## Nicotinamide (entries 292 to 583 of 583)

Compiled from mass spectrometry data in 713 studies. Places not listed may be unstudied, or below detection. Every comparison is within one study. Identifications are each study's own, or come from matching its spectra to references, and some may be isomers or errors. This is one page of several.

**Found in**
ISE6 cells (Ixodes scapularis) [1 study]
ISE6 cells (Ixodes scapularis with Anaplasma phagocytophilum) [1 study]
ISE6 cells (Ixodes scapularis with Borrelia burgdorferi) [1 study]
ISE6 cells (Ixodes scapularis with Rickettsia buchneri) [1 study]
mycelium (Kitasatospora aureofaciens) [1 study]
cultured cells (Klebsiella pneumoniae) [1 study]
cultured cells (Komagataella phaffii) [1 study]
shoot (Lavandula angustifolia) [1 study]
promastigotes (Leishmania donovani) [1 study]
bud (Lycium barbarum) [1 study]
forewing (Lycorma delicatula) [1 study]
anterior insular cortex (Macaca fascicularis) [1 study]
parietal cortex (Macaca fascicularis) [1 study]
primary visual cortex (Macaca fascicularis) [1 study]
colon (Macaca fascicularis) [1 study]
flower bud (Malus domestica) [1 study]
seed (Medicago truncatula) [1 study]
glioblastoma (Mus musculus) [1 study]
chondrocytes (Mus musculus) [1 study]
duodenal contents (Mus musculus) [1 study]
jejunal contents (Mus musculus) [1 study]
ileal contents (Mus musculus) [1 study]
lung (Mus musculus with Aspergillus fumigatus) [1 study]
sperm (Mus musculus) [1 study]
skin (Mus musculus) [1 study]
blood (Mus musculus) [1 study]
dorsal skin (Mus musculus) [1 study]
B16 cells (Mus musculus) [1 study]
C2C12 cells (Mus musculus) [1 study]
oral squamous cell carcinoma (Mus musculus) [1 study]
femur (Mus musculus) [1 study]
heart left ventricle (Mus musculus) [1 study]
group 2 innate lymphoid cells (Mus musculus) [1 study]
hepatocellular carcinoma (Mus musculus) [1 study]
jejunum (Mus musculus) [1 study]
BV-2 cells (Mus musculus) [1 study]
frontal lobe (Mus musculus) [1 study]
feces (Mus musculus with Limosilactobacillus fermentum) [1 study]
4T1 tumor (Mus musculus) [1 study]
MSIE cells (Mus musculus) [1 study]
MC3T3-E1 cells (Mus musculus) [1 study]
left ventricle (Mus musculus) [1 study]
colorectal tumor (Mus musculus) [1 study]
subcutaneous adipose tissue (Mus musculus) [1 study]
colonic contents (Mus musculus) [1 study]
intestinal contents (Mus musculus with Escherichia coli) [1 study]
stomach (Mus musculus) [1 study]
NIH-3T3 cells (Mus musculus) [1 study]
lens (Mus musculus) [1 study]
lens fiber cells (Mus musculus) [1 study]
epididymal white adipose tissue (Mus musculus) [1 study]
skeletal muscle (Mus musculus) [1 study]
visceral white adipose tissue (Mus musculus) [1 study]
embryonic stem cells (Mus musculus) [1 study]
prostate (Mus musculus) [1 study]
placenta (Mus musculus) [1 study]
fetal serum (Mus musculus) [1 study]
entorhinal cortex (Mus musculus) [1 study]
primary visual cortex (Mus musculus) [1 study]
embryonic fibroblasts (Mus musculus) [1 study]
peritoneal macrophages (Mus musculus) [1 study]
macrophages (Mus musculus) [1 study]
striatum (Mus musculus) [1 study]
articular cartilage (Mus musculus) [1 study]
bone marrow stromal cells (Mus musculus) [1 study]
bone marrow monocytes (Mus musculus) [1 study]
cultured cells (Mycolicibacterium smegmatis) [1 study]
cultured cells (Nostoc sp.) [1 study]
aortic valve (Oryctolagus cuniculus) [1 study]
abdominal aorta (Oryctolagus cuniculus) [1 study]
seed (Oryza sativa) [1 study]
grain (Oryza sativa) [1 study]
blood plasma (Ovis aries) [1 study]
milk (Ovis aries) [1 study]
root (Paeonia lactiflora) [1 study]
feces (Panthera tigris altaica) [1 study]
rhizome (Paris fargesii) [1 study]
rhizome (Paris forrestii) [1 study]
rhizome (Paris polyphylla) [1 study]
rhizome (Paris polyphylla var. yunnanensis) [1 study]
cultured cells (Pasteurella multocida) [1 study]
cultured cells (Phaeodactylum tricornutum) [1 study]
mycelium (Pholiota adiposa) [1 study]
leaf (Piper sarmentosum) [1 study]
flower (Piper sarmentosum) [1 study]
fruit (Piper sarmentosum) [1 study]
root (Piper sarmentosum) [1 study]
stem (Piper sarmentosum) [1 study]
leaf (Populus deltoides) [1 study]
phloem (Populus deltoides) [1 study]
cultured cells (Prochlorococcus marinus) [1 study]
cultured cells (Prymnesium sp.) [1 study]
cultured cells (Pseudomonas aeruginosa) [1 study]
cultured cells (Pseudomonas putida) [1 study]
cultured cells (Pseudomonas umsongensis) [1 study]
brain (Rattus norvegicus) [1 study]
colon (Rattus norvegicus) [1 study]
myocardium (Rattus norvegicus) [1 study]
trigeminal nucleus caudalis (Rattus norvegicus) [1 study]
urine (Rattus norvegicus) [1 study]
left ventricle (Rattus norvegicus) [1 study]
INS-1 cells (Rattus norvegicus) [1 study]
hepatocytes (Rattus norvegicus) [1 study]
CTX TNA2 cells (Rattus norvegicus) [1 study]
kidney (Rattus norvegicus) [1 study]
NRK-49F cells (Rattus norvegicus) [1 study]
striatum (Rattus norvegicus) [1 study]
feces (Rhinolophus ferrumequinum) [1 study]
flower (Salix songarica) [1 study]
leaf (Salix songarica) [1 study]
intestine (Seriola dumerili) [1 study]
midgut (Sesamia inferens) [1 study]
liver (Silurus meridionalis) [1 study]
intestinal contents (Siniperca chuatsi) [1 study]
leaf (Solanum lycopersicum) [1 study]
leaf (Solanum tuberosum) [1 study]
shoot (Solanum tuberosum) [1 study]
seed (Sorghum bicolor) [1 study]
cultured cells (Streptococcus pyogenes) [1 study]
cultured cells (Streptomyces ambofaciens) [1 study]
cultured cells (Streptomyces clavuligerus) [1 study]
cultured cells (Streptomyces virginiae) [1 study]
embryo (Strongylocentrotus purpuratus) [1 study]
oocytes (Sus scrofa) [1 study]
blood plasma (Sus scrofa) [1 study]
cecal content (Sus scrofa) [1 study]
cervix (Sus scrofa) [1 study]
jejunum (Sus scrofa) [1 study]
placenta (Sus scrofa) [1 study]
liver (Sus scrofa) [1 study]
longissimus dorsi muscle (Sus scrofa) [1 study]
immature Sertoli cells (Sus scrofa) [1 study]
ileum (Sus scrofa) [1 study]
jejunal contents (Sus scrofa) [1 study]
pupa (Telenomus remus) [1 study]
cultured cells (Thalassiosira sp.) [1 study]
larva (Thitarodes xiaojinensis) [1 study]
feces (Trachemys scripta elegans) [1 study]
fruiting body (Tremella fuciformis) [1 study]
anther (Triticum aestivum with Fusarium graminearum) [1 study]
leaf (Triticum aestivum) [1 study]
cultured cells (Vibrio parahaemolyticus) [1 study]
flower (Vitex negundo) [1 study]
stem (Vitex negundo) [1 study]
leaf (Vitex negundo) [1 study]
cane (Vitis vinifera) [1 study]
leaf (Vitis vinifera) [1 study]
leaf (Zea mays) [1 study]
rhizosphere soil (microbial community with Toona sinensis) [1 study]
rhizosphere soil (microbial community with Cornus wilsoniana) [1 study]
rhizosphere soil (microbial community) [1 study]
fermented mung bean sour liquid (microbial community with Vigna radiata) [1 study]
soil (microbial community) [1 study]
pasture forage (microbial community) [1 study]
soil (microbial community with Glycine max) [1 study]
facial skin (microbial community with Mus musculus) [1 study]
rhizosphere soil (microbial community with Carthamus tinctorius) [1 study]
agricultural soil (microbial community) [1 study]
supragingival dental plaque (microbial community with Homo sapiens) [1 study]
rhizosphere soil (microbial community with Arachis hypogaea) [1 study]
cecal microbiota culture (microbial community with Mus musculus) [1 study]

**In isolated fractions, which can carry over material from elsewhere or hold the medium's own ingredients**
cultured cells, culture medium (Acinetobacter lwoffii) [1 study]
third-stage larva, culture medium (Anisakis pegreffii) [1 study]
cell suspension culture, soluble fraction (Arabidopsis thaliana) [1 study]
cultured cells, culture medium (Aspergillus fumigatus) [1 study]
cultured cells, culture medium (Bacillus subtilis) [1 study]
root exudates (Brassica rapa) [1 study]
jejunum, mucus (Camelus bactrianus) [1 study]
ileum, mucus (Camelus bactrianus) [1 study]
cultured cells, culture medium (Enterococcus faecium) [1 study]
cultured cells, cell extract (Escherichia coli) [1 study]
cell lysate, cell extract (Escherichia coli) [1 study]
PANC-1 cells, culture medium (Homo sapiens) [1 study]
Ect1/E6E7 cells, culture medium (Homo sapiens) [1 study]
Ect1/E6E7 cells, culture medium (Homo sapiens with Acinetobacter lwoffii) [1 study]
glioblastoma stem cells, culture medium (Homo sapiens) [1 study]
glioblastoma stem cells, culture medium (Homo sapiens with Rattus norvegicus) [1 study]
gastric cancer organoids, culture medium (Homo sapiens) [1 study]
Caco-2 cells, culture medium (Homo sapiens) [1 study]
HepG2 cells, culture medium (Homo sapiens) [1 study]
HCE-T cells, culture medium (Homo sapiens) [1 study]
red blood cells, erythrocytes (Homo sapiens) [1 study]
HepaRG cells, culture medium (Homo sapiens) [1 study]
cultured cells, culture medium (Lacticaseibacillus rhamnosus) [1 study]
cultured cells, culture medium (Limosilactobacillus fermentum) [1 study]
root exudate, culture medium (Medicago sativa) [1 study]
cultured cells, culture medium (Microcystis aeruginosa) [1 study]
bone marrow-derived macrophages, culture medium (Mus musculus) [1 study]
MSIE cells, culture medium (Mus musculus) [1 study]
adipocytes differentiated from stromal vascular cells, culture medium (Mus musculus) [1 study]
root, root exudates (Musa acuminata) [1 study]
root, root exudate (Prunus persica) [1 study]
brain organoids, culture medium (Rattus norvegicus) [1 study]
hepatocytes, culture medium (Rattus norvegicus) [1 study]
cultured cells, culture medium (Rhizopus microsporus) [1 study]
cultured cells, culture medium (Saccharomyces cerevisiae) [1 study]
cultured cells, culture medium (Streptomyces sp. HU2014) [1 study]
root exudate, root exudates (Zostera marina) [1 study]
root exudate, root exudates (Zostera marina with Sulfitobacter alexandrii) [1 study]
cultured cells, culture medium (microbial community) [1 study]
gut microbiome culture, culture medium (microbial community) [1 study]
biological soil crust, soil water (microbial community) [1 study]

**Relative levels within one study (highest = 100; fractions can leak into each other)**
Camelus bactrianus: ileum mucus 100, jejunum mucus 89, duodenum mucus 4
Vitex negundo: leaf 100, flower 13, stem 12
Homo sapiens: red blood cells 100, blood 58, blood plasma 5
Homo sapiens: red blood cells 100, blood 83, blood plasma 4

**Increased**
high-fat diet vs low-fat diet [blood plasma of mice]: 1.6× (n=7)
acute GvHD onset vs no GvHD, both after allogeneic stem cell transplant [EDTA blood plasma of adults]: 1.6× (n=12)
transplant recipients at acute GvHD onset vs healthy sibling donors [EDTA blood plasma of adults]: 2.2× (n=12)
high-fat diet vs normal diet, both with LPS [blood serum of LPS-treated mice]: 2.3× (n=6)
forced-swimming fatigue vs normal control [serum of Sprague-Dawley rats]: 1.6× (n=3)
8 h time-restricted feeding (fasted overnight) vs ad libitum feeding (not fasted) [blood serum of 87-week-old female C57BL/6J mice]: 1.6× (n=7)
Envigo (hyperparasitemia-susceptible) vs Jackson (resistant) vendor mice [cecal content of 7-week-old female C57BL/6 mice]: 4.2× (n=6)
human serum vs RPMI medium [Staphylococcus aureus strain BPH2760 cells]: 1.5× (n=6)
human serum vs RPMI medium [Staphylococcus aureus strain BPH2819 cells]: 1.6× (n=6)
human serum vs RPMI medium [Staphylococcus aureus strain BPH2900 cells]: 1.5× (n=6)
human serum vs RPMI medium [Staphylococcus aureus strain BPH2947 cells]: 1.8× (n=6)
cefoperazone in drinking water vs clean water [feces of mice]: 4.1× (n=5)
antibiotic treatment vs untreated [feces of female C57BL/6J mice]: 2.9× (n=8)
nicotinamide riboside (1 mM, 24 h) vs vehicle [culture medium conditioned for 24 h by human primary fibroblasts]: 2.9× (n=3)
nicotinamide riboside (1 mM, 24 h) vs vehicle, both in WRN knockdown [culture medium conditioned for 24 h by human primary fibroblasts]: 3× (n=3)
black rice varieties vs brown rice varieties [mature unmilled grains of Asian rice (Oryza sativa) varieties]: 3.3× (n=4)
red rice varieties vs brown rice varieties [mature unmilled grains of Asian rice (Oryza sativa) varieties]: 3.5× (n=4)
intraperitoneal nicotinamide riboside (500 mg/kg daily, 6 days) vs PBS [heart of male C57BL/6J mice]: 7.1× (n=6)
low- vs high-DBP-accumulation variety, both in DBP-contaminated soil [leaves of 45-day-old pot-grown choysum (Brassica rapa var. parachinensis)]: 2.1× (n=6)
low- vs high-DBP-accumulation variety, both in uncontaminated soil [leaves of 45-day-old pot-grown choysum (Brassica rapa var. parachinensis)]: 1.6× (n=6)
cultivar Emerald Tassels vs Coral Fountain [leaves of 2-month-old greenhouse-grown Amaranthus caudatus plants]: 1.6× (n=3)
cultivar Hopi Red Dye vs Golden Giant [leaves of 2-month-old greenhouse-grown Amaranthus cruentus plants]: 5× (n=3)
oral nicotinamide riboside vs equimolar nicotinic acid, averaged over a 0.25-12 h time course [liver of male C57BL/6J mice]: 2.2× (n=22)
early-stage lung adenocarcinoma tumour vs paired normal adjacent tissue [resected lung tissue from patients with early-stage lung adenocarcinoma]: 1.9× (n=65)
severe vs mild rocky desertification [rhizosphere soil of Toona sinensis plantations in karst western Hunan]: 6.9× (n=4)
severe vs mild rocky desertification [rhizosphere soil of Cornus wilsoniana plantations in karst western Hunan]: 2.2× (n=4)
120 vs 90 days after planting [tubers of 'Tiegun' yam (Dioscorea polystachya)]: 2.2× (n=6)
150 vs 90 days after planting [tubers of 'Tiegun' yam (Dioscorea polystachya)]: 3× (n=6)
180 vs 90 days after planting [tubers of 'Tiegun' yam (Dioscorea polystachya)]: 2.5× (n=6)
nicotinamide riboside 3000 mg daily for 4 weeks vs baseline [urine of people with Parkinson's disease]: 3.6× (n=10)
nicotinamide riboside vs placebo, both after 4 weeks [urine of people with Parkinson's disease]: 3.9× (n=10)

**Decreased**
forskolin (1 µM, days 5–6 of differentiation) vs untreated [serum-free medium conditioned for 24 h on white adipocytes differentiated in culture from adipose stromal vascular cells of C57BL/6J mice]: 4.5× (n=3)
day of calving vs 21 days prepartum [blood plasma of multiparous Holstein dairy cows]: 2× (n=22)
ApcMin/+ vs wild type, both on a high-fat diet [blood serum of male mice on a 60% high-fat diet]: 2× (n=6)
traumatic intracerebral hemorrhage vs controls [human blood serum]: 2× (n=10)
cholecystectomy vs sham operation, 6 weeks after surgery [serum of C57BL/6 mice]: 3.8× (n=6)
carbapenem-resistant K. pneumoniae sepsis vs culture-negative sepsis [serum of adult sepsis patients]: 2.7× (n=15)
intratracheal LPS (8 h) vs saline [serum of male C57BL/6 mice]: 1.8× (n=5)
fatal vs asymptomatic COVID-19 [serum of adult COVID-19 patients without major comorbidities]: 1.7× (n=16)
middle cerebral artery occlusion stroke vs sham surgery [brain of rats]: 3.7× (n=6)
LPS+OVA airway inflammation vs PBS control, females [caecal contents of juvenile BALB/c mice]: 1.5× (n=5)
serum-free medium (24 h) vs serum-containing medium [human ciPTEC-14.4 conditionally immortalized proximal tubule epithelial cells]: 2.4× (n=6)
blue-light exposure vs control [human corneal epithelial cells]: 1.5× (n=6)
pvdA deletion vs wild type, both grown with 2.0 mg/L cadmium [cells of Pseudomonas umsongensis strain CR14]: 1.8× (n=6)
6400 µmol/L uric acid (48 h) vs plain MRS medium [conditioned MRS culture medium of Limosilactobacillus fermentum strain M5e grown anaerobically]: 4.9× (n=3)
uric acid (6400 µmol/L, 48 h) vs MRS medium alone [conditioned MRS medium of Lacticaseibacillus rhamnosus M2b cultures]: 1.8× (n=6)
ASN2 deletion vs wild type, both 3 h in DMEM [Candida glabrata cells incubated in DMEM]: 3.5× (n=6)
pooled human serum vs RPMI 1640 medium [cells of Streptococcus pyogenes strain SP444 (M4)]: 1.8× (n=6)
E. coli-conditioned vs fresh DMEM/F12 medium [DMEM/F12 culture medium]: 130× (n=5)
90 vs 30 days after pollination [embryos of developing Juglans mandshurica fruit]: 5.9× (n=3)
DSS-induced colitis vs untreated control [feces of adult C57BL/6J mice]: 3.2× (n=8)
3-bromopyruvate (2 h) vs water vehicle [human Hep-G2 hepatoblastoma cells]: 3.2× (n=4)
phenanthrene-9,10-dione (2 h) vs DMSO vehicle [human Hep-G2 hepatoblastoma cells]: 3.5× (n=4)
FCCP (2 h) vs DMSO vehicle [human Hep-G2 hepatoblastoma cells]: 1.7× (n=4)
loquat honey vs loquat nectar [mature loquat (Eriobotrya japonica) honey made by honey bees vs floral nectar of loquat (Eriobotrya japonica)]: 2× (n=3)
glucose deprivation (14 h) vs high glucose [human HSC-3 oral squamous cell carcinoma cells]: 2.3× (n=5)
unilateral ischemia-reperfusion vs sham surgery (day 10) [kidney of adult male C57BL/6 mice]: 3.2× (n=4)
L4 larvae (from dolphin) vs L3 larvae (from hake) [whole larvae of the parasitic nematode Anisakis simplex]: 6× (n=4)
ino80 mutant vs wild type, 12 h after Botrytis cinerea inoculation [leaves of 5-6-week-old Arabidopsis thaliana plants]: 1.5× (n=6)
PEG-6000 osmotic stress (96 h) vs before treatment [leaves of Zea mays B73 seedlings]: 1.7× (n=3)
yogurt (fermented) vs non-fermented milk [lyophilized dairy products made from cow's milk]: 17× (n=5)
6 months vs 0 months of storage at 2 °C, cultivar Yanlong [kernels of Chinese chestnut (Castanea mollissima) nuts stored at 2 °C]: 13× (n=3)
6 months vs 0 months of storage at 2 °C, cultivar Yanshanzaofeng [kernels of Chinese chestnut (Castanea mollissima) nuts stored at 2 °C]: 14× (n=3)
browning-resistant Yanshanzaofeng vs browning-susceptible Yanlong, after 6 months at 2 °C [kernels of Chinese chestnut (Castanea mollissima) nuts stored at 2 °C]: 1.6× (n=3)
co-culture with Bacillus SG15 vs seawater, 32 days [polyps of the moon jellyfish Aurelia coerulea]: 5.7× (n=6)
fourth vs first sampling (60 days later), tea intercropping [roots of Paeonia lactiflora (white peony) plants]: 2.5× (n=3)
200 mM NaCl vs water (1 day) [roots of Cucurbita pepo cv. Xinhu 105 seedlings]: 1.7× (n=3)
elderly (about 76 years) vs young adults (about 30 years) [saliva of healthy human adults after overnight fasting]: 2.5× (n=13)
glutinous cultivar GJH1 vs non-glutinous cultivar BTx623 [developing grains of Sorghum bicolor 32 days after flowering]: 2.4× (n=3)
14 vs 10 days after flowering, cultivar 9311 [developing grains of field-grown Oryza sativa]: 1.7× (n=4)
28 vs 14 days after flowering, cultivar 9311 [developing grains of field-grown Oryza sativa]: 3.3× (n=4)
28 vs 14 days after flowering, cultivar Qingfengai [developing grains of field-grown Oryza sativa]: 2.3× (n=4)
high-fat diet vs normal diet, both with vehicle [abdominal subcutaneous adipose tissue of C57BL/6J mice]: 1.9× (n=6)
cigarette smoke exposure vs none, 2 weeks [urine of Sprague-Dawley rats]: 5.9× (n=10)
cigarette smoke exposure vs none, 9 weeks [urine of Sprague-Dawley rats]: 2.5× (n=10)

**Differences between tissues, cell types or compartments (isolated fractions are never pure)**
plasma vs whole blood [Homo sapiens]: 13× lower (n=4)
colonic vs duodenal contents, control mice [Mus musculus]: 2.8× higher (n=6)
flower vs leaf [Vitex negundo]: 8.2× lower (n=3)
ileal vs duodenal Peyer's patches [Camelus bactrianus mucus]: 21× higher (n=6)
jejunal vs duodenal Peyer's patches [Camelus bactrianus mucus]: 25× higher (n=6)
liver vs dorsal skin, both after ethanol alone [Mus musculus]: 1.9× higher (n=3)
phloem vs leaf, untreated trees [Populus deltoides]: 14× lower (n=3)
red blood cells vs plasma, after 10 h fasting [Homo sapiens]: 28× higher (n=4)
red blood cells vs plasma [Homo sapiens]: 13× higher (n=3)
red blood cell fraction vs plasma [Homo sapiens]: 16× higher (n=4)
stem vs leaf [Vitex negundo]: 7.5× lower (n=3)